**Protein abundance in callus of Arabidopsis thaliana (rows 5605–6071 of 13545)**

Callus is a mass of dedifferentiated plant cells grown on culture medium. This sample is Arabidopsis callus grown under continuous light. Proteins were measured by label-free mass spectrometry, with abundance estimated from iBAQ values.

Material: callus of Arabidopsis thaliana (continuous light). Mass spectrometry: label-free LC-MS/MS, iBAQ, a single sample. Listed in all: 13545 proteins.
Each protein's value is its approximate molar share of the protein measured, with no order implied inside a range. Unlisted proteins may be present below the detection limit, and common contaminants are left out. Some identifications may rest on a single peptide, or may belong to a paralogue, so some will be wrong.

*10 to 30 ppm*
Symbol,Protein id,Name
AAA1,Q9SEX2,Katanin p60 ATPase-containing subunit A1
AAP5,Q8GUM3,Amino acid permease 5
ABCB1,Q9ZR72,ABC transporter B family member 1
ABCB19,Q9LJX0,ABC transporter B family member 19
ABCB20,Q9M3B9,ABC transporter B family member 20
ABCB23,Q9FUT3,"ABC transporter B family member 23, mitochondrial"
ABCC2,Q42093,ABC transporter C family member 2
ABCC6,Q8VZZ4,ABC transporter C family member 6
ACD11,O64587,Accelerated cell death 11
ADF5,Q9ZNT3,Actin-depolymerizing factor 5
AGD14,Q8RXE7,Probable ADP-ribosylation factor GTPase-activating protein AGD14
AGD2,Q84M96,Probable aldo-keto reductase 2
AHA4,Q9SU58,"ATPase 4, plasma membrane-type"
AHP3,Q9SAZ5,Histidine-containing phosphotransfer protein 3
AIG2LA,Q9FIX2,AIG2-like protein A
ALA1,P98204,Phospholipid-transporting ATPase 1
ALA3,Q9XIE6,Phospholipid-transporting ATPase 3
ALKBH10B,Q9ZT92,RNA demethylase ALKBH10B
AOX1C,O22048,"Ubiquinol oxidase 1c, mitochondrial"
APC6,B3DNN5,Anaphase-promoting complex subunit 6
APF1,Q8VYV9,Aspartyl protease family protein 1
ARF2,Q94JM3,Auxin response factor 2
ARI5,Q8L829,Probable E3 ubiquitin-protein ligase ARI5
ARI7,Q84RR0,Probable E3 ubiquitin-protein ligase ARI7
ARI8,Q8W468,Probable E3 ubiquitin-protein ligase ARI8
ARL2,Q9ZPX1,ADP-ribosylation factor-like protein 2
ARP3,Q9SAF1,Actin-related protein 3
ARPC1A,O80856,Actin-related protein 2/3 complex subunit 1A
ARR1,Q940D0,Two-component response regulator ARR1
ASIL2,Q9LJG8,Trihelix transcription factor ASIL2
ASK18,Q9SY65,SKP1-like protein 18
ASK4,Q9LNT9,SKP1-like protein 4
ASY2,F4JTJ9,Meiosis-specific protein ASY2
At1g05070,AT1G05070,At1g05070/T7A14_6
At1g06060,AT1G06060,LisH and RanBPM domains containing protein
AT1G07030,AT1G07030,
At1g09160,O80492,Probable protein phosphatase 2C 5
At1g09520,AT1G09520,(thale cress) hypothetical protein
At1g09890,AT1G09890,rhamnogalacturonan endolyase
At1g11390,AT1G11390,Protein kinase superfamily protein
At1g11905,AT1G11905,Endoplasmic reticulum transmembrane protein
At1g14960,AT1G14960,(thale cress) hypothetical protein
At1g16810,AT1G16810,(thale cress) hypothetical protein
At1g18850,AT1G18850,Uncharacterized protein
At1g19430,Q9LN50,Probable methyltransferase PMT28
At1g21370,AT1G21370,(thale cress) hypothetical protein
At1g23180,AT1G23180,ARM repeat superfamily protein
At1g23890,AT1G23890,NHL domain-containing protein
At1g24350,AT1G24350,AT1G24350 protein
At1g24610,AT1G24610,(thale cress) hypothetical protein
AT1G25570,AT1G25570,
At1g26160,AT1G26160,5'-deoxynucleotidase
At1g26450,Q9FZD0,Carbohydrate-binding X8 domain-containing protein
At1g29960,AT1G29960,Peptidase S26 domain-containing protein
At1g30300,AT1G30300,(thale cress) hypothetical protein
At1g30440,Q9S9Q9,BTB/POZ domain-containing protein At1g30440
At1g34200,AT1G34200,At1g34200/F23M19.12
AT1G34350,AT1G34350,
AT1G42470,AT1G42470,
At1g48460,AT1G48460,Uncharacterized protein
At1g48970,AT1G48970,Translation initiation factor eIF2B subunit delta
At1g51540,AT1G51540,At1g51540
At1g51990,AT1G51990,O-methyltransferase family protein
At1g53880,AT1G53880,Translation initiation factor eIF2B subunit alpha
At1g60990,Q681Y3,"Putative transferase At1g60990, chloroplastic"
At1g62730,AT1G62730,At1g62730
At1g63010,Q2V4F9,SPX domain-containing membrane protein At1g63010
At1g65280,AT1G65280,DNAJ heat shock N-terminal domain-containing protein
At1g67980,Q9C9W3,Putative caffeoyl-CoA O-methyltransferase At1g67980
At1g68185,AT1G68185,Ubiquitin-like superfamily protein
At1g68650,Q9SX28,GDT1-like protein 5
AT1G70480,AT1G70480,
At1g71790,Q9M9G7,F-actin-capping protein subunit beta
At1g71850,AT1G71850,F14O23.23 protein
At1g73460,AT1G73460,Uncharacterized protein At1g73460
At1g74160,AT1G74160,Uncharacterized protein At1g74160
At1g74530,AT1G74530,At1g74530
AT1G75640,AT1G75640,
At1g77540,Q9CAQ2,Acetyltransferase At1g77540
AT1G78880,AT1G78880,
At2g02880,AT2G02880,Mucin-like protein
At2g12400,AT2G12400,Uncharacterized protein At2g12400
At2g16592,AT2G16592,Uncharacterized protein
At2g16790,Q9SLE0,Gluconokinase
At2g18245,AT2G18245,Alpha/beta-Hydrolases superfamily protein
At2g18520,Q9ZU67,"Pentatricopeptide repeat-containing protein At2g18520, mitochondrial"
At2g19270,AT2G19270,AT2G19270 protein
At2g19780,AT2G19780,Cell wall hydroxyproline-rich glycoprotein
At2g20410,AT2G20410,Expressed protein
At2g25520,Q9SKJ7,Probable sugar phosphate/phosphate translocator At2g25520
At2g25800,AT2G25800,(thale cress) hypothetical protein
At2g25910,AT2G25910,3'-5' exonuclease domain-containing protein / K homology domain-containing protein / KH domain-containing protein
At2g26210,AT2G26210,Uncharacterized protein At2g26210
At2g26920,AT2G26920,(thale cress) hypothetical protein
At2g31240,AT2G31240,Putative kinesin light chain
At2g32000,F4ISQ7,DNA topoisomerase 3-beta
At2g33600,AT2G33600,CRL2
At2g34310,AT2G34310,Uncharacterized protein
At2g36410,AT2G36410,Expressed protein
At2g38840,AT2G38840,Putative guanylate binding protein
At2g41945,AT2G41945,(thale cress) hypothetical protein
At2g46780,AT2G46780,RRM domain-containing protein
At3g03340,AT3G03340,Uncharacterized protein At3g03340
At3g04490,AT3G04490,Exportin-4
At3g07440,AT3G07440,Uncharacterized protein
At3g07570,Q0WRW8,Cytochrome b561 and DOMON domain-containing protein At3g07570
At3g07810,AT3G07810,Putative RNA-binding protein
At3g08947,AT3G08947,ARM repeat superfamily protein
At3g08960,AT3G08960,ARM repeat superfamily protein
At3g10080,Q9SR72,Germin-like protein subfamily 3 member 2
At3g11420,AT3G11420,Uncharacterized protein
At3g13410,AT3G13410,2-C-methyl-D-erythritol 4-phosphate cytidylyltransferase
At3g13510,AT3G13510,(thale cress) hypothetical protein
At3g14090,AT3G14090,Exocyst subunit Exo70 family protein
At3g16200,AT3G16200,DNA-directed RNA polymerase subunit beta
At3g17900,AT3G17900,AT3g17900/MEB5_12
At3g19950,Q8LPN7,E3 ubiquitin-protein ligase RING1-like
At3g23540,AT3G23540,Serine aminopeptidase S33 domain-containing protein
AT3G26780,AT3G26780,
At3g27700,Q9LVX1,Zinc finger CCCH domain-containing protein 41
At3g28670,AT3G28670,At3g28670
At3g42950,AT3G42950,Polygalacturonase
At3g45740,AT3G45740,Hydrolase family protein / HAD-superfamily protein
At3g47850,AT3G47850,tRNA (Ile)-lysidine synthase
At3g47940,AT3G47940,(thale cress) hypothetical protein
At3g51010,AT3G51010,(thale cress) hypothetical protein
At3g51620,AT3G51620,Uncharacterized protein At3g51620
At3g52120,Q94C11,SURP and G-patch domain-containing protein 1-like protein
At3g52640/At3g52650,Q8GUM5,Nicastrin
At3g57340,AT3G57340,J domain-containing protein
At3g57990,AT3G57990,Uncharacterized protein
AT3G59870,AT3G59870,
At3g59980,AT3G59980,(thale cress) hypothetical protein
At3g60260,AT3G60260,(thale cress) hypothetical protein
At3g61690,AT3G61690,Uncharacterized protein
AT3G62860,AT3G62860,
AT4G00420,AT4G00420,
At4g00750,Q9ZPH9,Probable methyltransferase PMT15
AT4G02120,AT4G02120,
At4g08940,AT4G08940,At4g08940
At4g09780,AT4G09780,TRAF-like family protein
At4g12230,AT4G12230,Maspardin
At4g14100,Q67YC9,Uncharacterized protein At4g14100
At4g14385,AT4G14385,Chromatin modification-related protein MEAF6
AT4G16330,AT4G16330,
At4g16770,AT4G16770,AT4G16770 protein
At4g22300,Q8GYK2,Probable carboxylesterase SOBER1-like
At4g24805,AT4G24805,(thale cress) hypothetical protein
At4g26190,AT4G26190,Uncharacterized protein At4g26190
At4g26860,AT4G26860,Pyridoxal phosphate homeostasis protein
At4g29700,AT4G29700,Uncharacterized protein
At4g30330,AT4G30330,Small nuclear ribonucleoprotein E
At4g30990,AT4G30990,ARM repeat superfamily protein
At4g31080,AT4G31080,Lunapark zinc ribbon domain-containing protein
At4g31170,AT4G31170,non-specific serine/threonine protein kinase
At4g33625,AT4G33625,At4g33625
At4g33720,AT4G33720,Pathogenesis-related protein 1
At4g35930,Q5XF11,F-box protein At4g35930
AT4G36980,AT4G36980,
At4g37020,AT4G37020,Uncharacterized protein
At4g38670,AT4G38670,Thaumatin-like protein
At4g39840,AT4G39840,Cell wall integrity/stress response component-like protein
At5g05570,AT5G05570,V-SNARE coiled-coil homology domain-containing protein
At5g07590,AT5G07590,WD repeat-containing protein WRAP73
At5g07870,AT5G07870,HXXXD-type acyl-transferase family protein
At5g09450,Q94B59,"Pentatricopeptide repeat-containing protein At5g09450, mitochondrial"
At5g09890,AT5G09890,non-specific serine/threonine protein kinase
At5g10900,Q9LEV0,Serine/threonine-protein phosphatase 7 inactive homolog
At5g11010,Q8VYP6,Polynucleotide 5'-hydroxyl-kinase NOL9
At5g11760,AT5G11760,(thale cress) hypothetical protein
At5g12980,AT5G12980,Uncharacterized protein At5g12980
At5g13970,AT5G13970,U5 small nuclear ribonucleoprotein TSSC4
At5g14260,AT5G14260,Uncharacterized protein At5g14260
At5g14430,Q8VZV7,Probable methyltransferase PMT9
At5g16400,Q9XFH9,"Thioredoxin F2, chloroplastic"
At5g16730,Q9LFE4,"WEB family protein At5g16730, chloroplastic"
At5g16950,AT5G16950,Uncharacterized protein
AT5G17270,AT5G17270,
At5g18500,Q8LEB6,Probable receptor-like protein kinase At5g18500
At5g18970,AT5G18970,(thale cress) hypothetical protein
At5g19130,AT5G19130,GPI transamidase component family protein / Gaa1-like family protein
At5g19950,AT5G19950,Tudor domain protein (DUF1767)
At5g20550,AT5G20550,(thale cress) hypothetical protein
At5g22080,AT5G22080,Chaperone DnaJ-domain superfamily protein
AT5G22460,AT5G22460,
At5g24810,AT5G24810,ABC1 family protein
AT5G37530,AT5G37530,
At5g38020,AT5G38020,At5g38020
AT5G38340,AT5G38340,
At5g42250,Q9FH04,Alcohol dehydrogenase-like 7
AT5G43100,AT5G43100,
AT5G43140,AT5G43140,
AT5G46190,AT5G46190,
AT5G47420,AT5G47420,
AT5G47950,AT5G47950,
At5g49210,AT5G49210,AT5g49210/K21P3_8
At5g52180,AT5G52180,Dbj|BAA83359.1
At5g52420,AT5G52420,DUF7733 domain-containing protein
At5g53330,AT5G53330,(thale cress) hypothetical protein
At5g53770,AT5G53770,polynucleotide adenylyltransferase
At5g55860,Q9LVQ4,WEB family protein At5g55860
At5g58005,AT5G58005,"Cytochrome c oxidase, subunit Vib family protein"
At5g59530,Q9LTH8,1-aminocyclopropane-1-carboxylate oxidase homolog 11
At5g61450,AT5G61450,P-loop containing nucleoside triphosphate hydrolases superfamily protein
At5g61820,AT5G61820,Stress up-regulated Nod 19 protein
AT5G62030,AT5G62030,
At5g63290,AT5G63290,"Radical S-adenosyl methionine domain-containing protein 1, mitochondrial"
At5g64380,AT5G64380,fructose-bisphosphatase
At5g64830,AT5G64830,Programmed cell death protein 2 C-terminal domain-containing protein
At5g65540,AT5G65540,Transcription initiation factor TFIID subunit
At5g65860,AT5G65860,Protein arginine N-methyltransferase 2
ATG16,Q6NNP0,Autophagy-related protein 16
ATG6,Q9M367,Beclin-1-like protein
ATHB-14,O04291,Homeobox-leucine zipper protein ATHB-14
ATI2,Q8VY98,ATG8-interacting protein 2
BASS6,Q8VYY4,"Probable sodium/metabolite cotransporter BASS6, chloroplastic"
BBR,Q9LT17,E3 ubiquitin ligase BIG BROTHER-related
BG5,O49353,"Probable glucan endo-1,3-beta-glucosidase BG5"
BGAL5,Q9MAJ7,Beta-galactosidase 5
BGAL6,Q9FFN4,Beta-galactosidase 6
BHLH80,Q9C8P8,Transcription factor bHLH80
BIG1,F4JSZ5,Brefeldin A-inhibited guanine nucleotide-exchange protein 1
BLI,Q9LIQ9,Protein BLISTER
BPC2,Q9LDE2,Protein BASIC PENTACYSTEINE2
CALS2,Q9SL03,Callose synthase 2
CAN2,F4IH31,Staphylococcal-like nuclease CAN2
CBL3,Q8LEM7,Calcineurin B-like protein 3
CBSX2,Q9C5D0,"CBS domain-containing protein CBSX2, chloroplastic"
CDC48B,Q9ZPR1,Cell division control protein 48 homolog B
CEP1,Q9FGR9,KDEL-tailed cysteine endopeptidase CEP1
CERK1,A8R7E6,Chitin elicitor receptor kinase 1
CESA3,Q941L0,Cellulose synthase A catalytic subunit 3 [UDP-forming]
CGR3,Q0WPN7,Probable pectin methylesterase CGR3
CIP111,Q9LET7,Calmodulin-interacting protein 111
CKA1,Q08467,Casein kinase II subunit alpha-1
CKL3,Q93Z18,Casein kinase 1-like protein 3
CLPR2,Q9XJ36,"ATP-dependent Clp protease proteolytic subunit-related protein 2, chloroplastic"
CLPX3,Q66GN9,"CLP protease regulatory subunit CLPX3, mitochondrial"
CML43,Q9FI19,Probable calcium-binding protein CML43
COX19-2,AT1G69750,
CPK22,Q9ZSA3,Calcium-dependent protein kinase 22
CSN5B,Q9FVU9,COP9 signalosome complex subunit 5b
CTU2,O65628,Cytoplasmic tRNA 2-thiolation protein 2
CXE2,Q9SX78,Probable carboxylesterase 2
CXXS1,Q8LDI5,Thioredoxin-like protein CXXS1
CYP38,Q9SSA5,"Peptidyl-prolyl cis-trans isomerase CYP38, chloroplastic"
CYP704A2,AT2G45510,
CYP708A2,Q8L7D5,Cytochrome P450 708A2
CYP81K1,AT5G10610,
CYSTM8,Q8W472,Protein CYSTEINE-RICH TRANSMEMBRANE MODULE 8
DBR4,Q8H1D4,Double-stranded RNA-binding protein 4
DEGP2,O82261,"Protease Do-like 2, chloroplastic"
DHFS,F4JYE9,Dihydrofolate synthetase
DPMS1,Q9LM93,Dolichol-phosphate mannosyltransferase subunit 1
DTX30,Q9LS19,Protein DETOXIFICATION 30
DTX33,Q9SX83,Protein DETOXIFICATION 33
DUF7,Q8H0V4,DUF724 domain-containing protein 7
DWA2,Q6NPN9,WD repeat-containing protein DWA2
EMB1187,O81024,Probable ethanolamine kinase
EML,Q9M9H3,Embryogenesis-like protein
ETL1,Q9ZUL5,Protein CHROMATIN REMODELING 19
EXL5,Q9SII5,Protein EXORDIUM-like 5
EXO84C,Q9SY60,Exocyst complex component EXO84C
F6'H1,Q9LHN8,Feruloyl CoA ortho-hydroxylase 1
FAD2,P46313,Delta(12)-fatty-acid desaturase
FIPS5,F4KDH9,FIP1[V]-like protein
FSD2,Q9LU64,"Superoxide dismutase [Fe] 2, chloroplastic"
FTA,Q9LX33,Protein farnesyltransferase/geranylgeranyltransferase type-1 subunit alpha
FTSH12,Q9SAJ3,"ATP-dependent zinc metalloprotease FTSH 12, chloroplastic"
G6PD3,Q8L743,"Glucose-6-phosphate 1-dehydrogenase 3, chloroplastic"
GALAK,Q8VYG2,Galacturonokinase
GATA26,Q8W4H1,GATA transcription factor 26
GAUT10,Q9SKT6,Probable galacturonosyltransferase 10
GBF2,P42775,G-box-binding factor 2
GG1,Q9FDX9,Guanine nucleotide-binding protein subunit gamma 1
GIP1L,A4FVR1,GBF-interacting protein 1-like
GLCNAC1PUT1,Q940S3,UDP-N-acetylglucosamine diphosphorylase 1
GMD1,Q9SNY3,"GDP-mannose 4,6 dehydratase 1"
GNAT9,Q8S8E7,GCN5-related N-acetyltransferase 9
GNT2,Q9FT88,"Alpha-1,6-mannosyl-glycoprotein 2-beta-N-acetylglucosaminyltransferase"
GPX3,O22850,"Probable glutathione peroxidase 3, mitochondrial"
GRIK1,Q93V58,Serine/threonine-protein kinase GRIK1
GRIP,Q8S2T0,Protein GRIP
GSTU14,Q9FUT1,Glutathione S-transferase U14
GTE7,Q7Y214,Transcription factor GTE7
HAKAI,Q9LFC0,E3 ubiquitin-protein ligase HAKAI homolog
HCF136,O82660,"Photosystem II stability/assembly factor HCF136, chloroplastic"
HEME1,Q93ZB6,"Uroporphyrinogen decarboxylase 1, chloroplastic"
HEN1,Q9C5Q8,Small RNA 2'-O-methyltransferase
HIPP10,F4KHL6,Heavy metal-associated isoprenylated plant protein 10
HIPP14,Q9LTE1,Heavy metal-associated isoprenylated plant protein 14
HISN5B,O23346,"Imidazoleglycerol-phosphate dehydratase 2, chloroplastic"
HOZ,Q8LDU1,"Non-canonical heme oxygenase HOZ, chloroplastic"
ICR2,Q9ZQC5,"Interactor of constitutive active ROPs 2, chloroplastic"
ICU11,Q3ED68,2-oxoglutarate and iron-dependent oxygenase domain-containing protein ICU11
INT1,Q8VZR6,Inositol transporter 1
IP5P15,Q84W55,Type II inositol polyphosphate 5-phosphatase 15
IQD32,Q9FXI5,Protein IQ-DOMAIN 32
ISCA,Q9XIK3,"Iron-sulfur assembly protein IscA, chloroplastic"
JAL41,Q9FGC5,Jacalin-related lectin 41
JMJ21,Q9M9E8,Lysine-specific demethylase JMJ21
KIN14J,B3H6Z8,Kinesin-like protein KIN-14J
KTI12,Q9LMH0,Protein KTI12 homolog
KUA1,Q9LVS0,Transcription factor KUA1
LCB2b,Q9M304,Long chain base biosynthesis protein 2b
LCV2,Q9C8C1,Protein LIKE COV 2
LHT2,Q9LRB5,Lysine histidine transporter 2
LIP1,Q9ZWT1,"Lipoyl synthase, mitochondrial"
LIP1P,Q8LEE8,"Lipoyl synthase, chloroplastic"
LPR1,F4I4K5,Multicopper oxidase LPR1
MAN7,Q9FJZ3,"Mannan endo-1,4-beta-mannosidase 7"
MBP2C,Q9LEZ4,Protein MICROTUBULE BINDING PROTEIN 2C
MCTP6,Q9SKA3,Multiple C2 domain and transmembrane region protein 6
MEB2,F4KFS7,Membrane protein of ER body 2
MED14,Q9SR02,Mediator of RNA polymerase II transcription subunit 14
MED17,F4K460,Mediator of RNA polymerase II transcription subunit 17
MED22B,Q8LCH5,Mediator of RNA polymerase II transcription subunit 22b
MED23,F4I4P3,Mediator of RNA polymerase II transcription subunit 23
MED27,Q8RWM3,Mediator of RNA polymerase II transcription subunit 27
MED30,Q9FMV4,Mediator of RNA polymerase II transcription subunit 30
MES16,O23512,pFDCC methylesterase MES16
MGD1,O81770,"Monogalactosyldiacylglycerol synthase 1, chloroplastic"
MOB1A,Q9FHI1,MOB kinase activator-like 1A
MSL10,Q9LYG9,Mechanosensitive ion channel protein 10
MTN2,Q7XA67,5'-methylthioadenosine/S-adenosylhomocysteine nucleosidase
NAC014,B5X570,NAC domain-containing protein 14
NCER2,Q304B9,Neutral ceramidase 2
NFXL1,Q9SY59,NF-X1-type zinc finger protein NFXL1
NFYA1,Q9LXV5,Nuclear transcription factor Y subunit A-1
NFYA7,Q84JP1,Nuclear transcription factor Y subunit A-7
NMT3,Q9C6B9,Phosphoethanolamine N-methyltransferase 3
NOP2C,Q84MA1,rRNA (cytosine-C(5))-methyltransferase NOP2C
NPC1,Q8L7Y9,Non-specific phospholipase C1
NRAMP3,Q9SNV9,Metal transporter Nramp3
NRPB6A,Q9FJ98,"DNA-directed RNA polymerases II, IV and V subunit 6A"
NUDT14,Q9SZ63,"Nudix hydrolase 14, chloroplastic"
NUP93B,F4J284,Nuclear pore complex protein NUP93B
OBE4,Q84TI3,Protein OBERON 4
OFUT30,Q1JPM5,O-fucosyltransferase 30
P5CSA,P54887,Delta-1-pyrroline-5-carboxylate synthase A
PAL4,Q9SS45,Phenylalanine ammonia-lyase 4
PAP15,Q9SFU3,Purple acid phosphatase 15
PAP17,Q9SCX8,Purple acid phosphatase 17
PAP27,Q5MAU8,Probable inactive purple acid phosphatase 27
PAP7,Q8S341,Purple acid phosphatase 7
PARP2,Q11207,Poly [ADP-ribose] polymerase 2
PAT14,Q8VYP5,Probable protein S-acyltransferase 14
PDS,Q07356,"15-cis-phytoene desaturase, chloroplastic/chromoplastic"
PDV2,Q9XII1,Plastid division protein PDV2
PEL1,Q9ZT87,Protein PELOTA 1
PER28,Q9SS67,Peroxidase 28
PER51,Q9SZE7,Peroxidase 51
PER59,Q39034,Peroxidase 59
PER70,Q9FMI7,Peroxidase 70
PETs,Q9SZD6,"Polyprotein of EF-Ts, chloroplastic"
PGPS1,O80952,"CDP-diacylglycerol--glycerol-3-phosphate 3-phosphatidyltransferase 1, chloroplastic/mitochondrial"
PHR1,Q94CL7,Protein PHOSPHATE STARVATION RESPONSE 1
PHT1-4,Q96303,Inorganic phosphate transporter 1-4
PIRL4,Q9SVW8,Plant intracellular Ras-group-related LRR protein 4
PLM,Q9XIG2,Protein PHLOEM UNLOADING MODULATOR
PLP1,O23179,Patatin-like protein 1
PME64,Q8L7Q7,Probable pectinesterase/pectinesterase inhibitor 64
POX1,P92983,"Proline dehydrogenase 1, mitochondrial"
PRN1,Q9LX49,Pirin-1
PRT6,F4KCC2,E3 ubiquitin-protein ligase PRT6
PSD1,Q84V22,"Phosphatidylserine decarboxylase proenzyme 1, mitochondrial"
PTI13,B9DFG5,PTI1-like tyrosine-protein kinase 3
PTST,F4KFB3,"Protein PTST homolog 3, chloroplastic"
PUB13,Q9SNC6,U-box domain-containing protein 13
PUB42,Q9CAA7,Putative U-box domain-containing protein 42
PUX11,Q9ZW74,Plant UBX domain-containing protein 11
QCR7-2,F4JWS8,"Cytochrome b-c1 complex subunit 7-2, mitochondrial"
QUA2,Q9C9Q8,Probable pectin methyltransferase QUA2
RABA4B,Q9SMQ6,Ras-related protein RABA4b
RABC2A,O49841,Ras-related protein RABC2a
RBL15,Q8LB17,Rhomboid-like protein 15
RBP1,Q9C652,RNA-binding protein 1
RBP47C',Q9SX80,Polyadenylate-binding protein RBP47C'
RER1A,O48670,Protein RER1A
RER1B,O48671,Protein RER1B
RGLG3,Q8RX26,E3 ubiquitin-protein ligase RGLG3
RH1,Q7FGZ2,DEAD-box ATP-dependent RNA helicase 1
RH3,Q8L7S8,"DEAD-box ATP-dependent RNA helicase 3, chloroplastic"
RPL21,P51412,Large ribosomal subunit protein bL21c
rpl22,P56795,Large ribosomal subunit protein uL22c
RPL5,O04603,Large ribosomal subunit protein uL5c
RPS17C,Q9SQZ1,Small ribosomal subunit protein eS17x
RPS19B,Q9LF30,Small ribosomal subunit protein eS19y
RRP6L1,Q0WVE8,Protein RRP6-like 1
SCYL2B,Q9C9H8,SCY1-like protein 2 B
SFC1,Q9M038,Mitochondrial succinate-fumarate transporter 1
SGPP,Q9ZVJ5,Haloacid dehalogenase-like hydrolase domain-containing protein Sgpp
SKI2,F4JAA5,DExH-box ATP-dependent RNA helicase DExH11
SKIP16,Q9LND7,F-box protein SKIP16
SKIP5,Q94FT2,F-box protein SKIP5
SKM1,O82318,Leucine-rich repeat receptor-like serine/threonine-protein kinase SKM1
sks16,AT2G23630,
SMC4,Q9FJL0,Structural maintenance of chromosomes protein 4
SNAP33,Q9S7P9,SNAP25 homologous protein SNAP33
SNX2B,B9DFS6,Sorting nexin 2B
SPC25,Q93VK9,Kinetochore protein SPC25 homolog
SPH3,Q9FMQ4,S-protein homolog 3
SPP3A,Q93WU4,Probable sucrose-phosphatase 3a
SQS1,P53799,Squalene synthase 1
SRF3,Q6R2K3,Protein STRUBBELIG-RECEPTOR FAMILY 3
SRF6,Q9C8M9,Protein STRUBBELIG-RECEPTOR FAMILY 6
SRM1,Q9FNN6,Transcription factor SRM1
SS4,Q0WVX5,"Probable starch synthase 4, chloroplastic/amyloplastic"
STE1,Q39208,Delta(7)-sterol-C5(6)-desaturase 1
SULTR1;1,Q9SAY1,Sulfate transporter 1.1
SUVH1,Q9FF80,"Histone-lysine N-methyltransferase, H3 lysine-9 specific SUVH1"
SUVH9,Q9T0G7,Histone-lysine N-methyltransferase family member SUVH9
SUVR2,Q9FNC7,Probable inactive histone-lysine N-methyltransferase SUVR2
SUVR5,O64827,Histone-lysine N-methyltransferase SUVR5
SVR3,F4K410,"Putative elongation factor TypA-like SVR3, chloroplastic"
SWEETIE,F4HRS2,Protein SWEETIE
SWI3B,Q84JG2,SWI/SNF complex subunit SWI3B
SYP43,Q9SUJ1,Syntaxin-43
SYP61,Q946Y7,Syntaxin-61
SYTF,AT3G18370,
TAT,Q9LVY1,Tyrosine aminotransferase
TBL37,O22960,Protein trichome birefringence-like 37
TFIIA-S,Q39236,Transcription initiation factor IIA subunit 2
TGD3,Q9AT00,"Protein TRIGALACTOSYLDIACYLGLYCEROL 3, chloroplastic"
THIM,Q9LIQ4,Hydroxyethylthiazole kinase
THO1,Q93VM9,THO complex subunit 1
THO2,F4IAT2,THO complex subunit 2
THO7B,Q9M8T6,THO complex subunit 7B
TK1B,F4KBF5,Thymidine kinase b
TMN6,Q9C720,Transmembrane 9 superfamily member 6
TOM20-1,P82872,Mitochondrial import receptor subunit TOM20-1
TOUSLED,Q39238,Serine/threonine-protein kinase TOUSLED
TRZ1,Q8LGU7,tRNase Z TRZ1
TUN,Q8L7M0,UDP-glycosyltransferase TURAN
TYRAAT1,Q944B6,"Arogenate dehydrogenase 1, chloroplastic"
UBC18,Q9FMM0,Probable ubiquitin-conjugating enzyme E2 18
UBP10,Q9ZSB5,Ubiquitin carboxyl-terminal hydrolase 10
UBP2,Q8W4N3,Ubiquitin carboxyl-terminal hydrolase 2
UBP23,Q9FPS4,Ubiquitin carboxyl-terminal hydrolase 23
UGT71B7,Q9LSY5,UDP-glycosyltransferase 71B7
UGT71B8,Q9LSY4,UDP-glycosyltransferase 71B8
UGT72B1,Q9M156,UDP-glycosyltransferase 72B1
UGT73C7,Q9SCP5,UDP-glycosyltransferase 73C7
UGT76C1,Q9FI99,UDP-glycosyltransferase 76C1
UGT76E9,Q9LS21,UDP-glycosyltransferase 76E9
UGT79B2,Q9T080,UDP-glycosyltransferase 79B2
UKL3,Q8VYB2,Uridine kinase-like protein 3
URM1-1,A0MDQ1,Ubiquitin-related modifier 1 homolog 1
UTR3,Q9M9S6,UDP-galactose/UDP-glucose transporter 3
UTR6,Q9C5H6,CMP-sialic acid transporter 3
VHA-E3,P0CAN7,V-type proton ATPase subunit E3
VPS25,Q8VZC9,Vacuolar protein sorting-associated protein 25
VPS37-1,Q9SCP9,Vacuolar protein-sorting-associated protein 37 homolog 1
VPS60-1,Q9LPN5,Vacuolar protein sorting-associated protein 60.1
VSR3,O80977,Vacuolar-sorting receptor 3
VTE6,Q9SYM0,"Protein VTE6, chloroplastic"
WDL2,Q9ASW8,Protein WVD2-like 2
WIN2,Q8RXV3,Probable protein phosphatase 2C 59
WIP3,Q94AV5,WPP domain-interacting protein 3
XI-1,Q39160,Myosin-5
XPB2,Q9FUG4,General transcription and DNA repair factor IIH helicase/translocase subunit XPB2
XPO1B,F4IZR5,Protein EXPORTIN 1B
XPT,Q9LF61,"Xylulose 5-phosphate/phosphate translocator, chloroplastic"
XTH18,Q9M0D2,Probable xyloglucan endotransglucosylase/hydrolase protein 18
XYN2,O80596,"Endo-1,4-beta-xylanase 2"
YBEY,Q8L5Z4,"Endoribonuclease YBEY, chloroplastic"
YY1,Q2V3L3,Zinc finger transcription factor YY1